# trans-Aconitic acid

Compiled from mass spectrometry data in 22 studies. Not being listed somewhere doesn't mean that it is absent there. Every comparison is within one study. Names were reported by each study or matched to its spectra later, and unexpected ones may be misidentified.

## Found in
* urine (Homo sapiens) [3 studies]
* feces (Homo sapiens) [3 studies]
* rumen fluid (Bos taurus) [1 study]
* fruit pith (Citrus reticulata) [1 study]
* leaf (Epimedium brevicornu) [1 study]
* leaf (Epimedium brevicornu with Aspergillus cristatus) [1 study]
* blood plasma (Homo sapiens) [1 study]
* seed (Medicago truncatula) [1 study]
* blood serum (Mus musculus) [1 study]
* leaf (Nicotiana tabacum) [1 study]
* developing grain (Oryza sativa) [1 study]
* leaf (Oryza sativa) [1 study]
* leaf sheath (Oryza sativa) [1 study]
* rhizome (Paris fargesii) [1 study]
* rhizome (Paris forrestii) [1 study]
* rhizome (Paris polyphylla var. yunnanensis) [1 study]
* phloem (Populus tremula) [1 study]
* cambium (Populus tremula) [1 study]
* expanding xylem (Populus tremula) [1 study]
* mature xylem (Populus tremula) [1 study]
* root (Populus tremula × Populus tremuloides) [1 study]
* shoot (Solanum tuberosum) [1 study]
* feces (Taeniopygia guttata) [1 study]
* leaf (Zea mays) [1 study]

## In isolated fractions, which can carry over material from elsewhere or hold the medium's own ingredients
* leaf surface, surface exudates (Lactuca sativa with Escherichia coli) [1 study]

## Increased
* Epimedium brevicornu leaf material for solid-state fermentation; after vs before solid-state fermentation with Aspergillus cristatus: 2.5-fold (n=3)

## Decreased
* feces of human infants at risk of allergy; 6 months vs baseline (under 16 weeks), vaginally delivered non-allergic infants: 1.8-fold (n=39)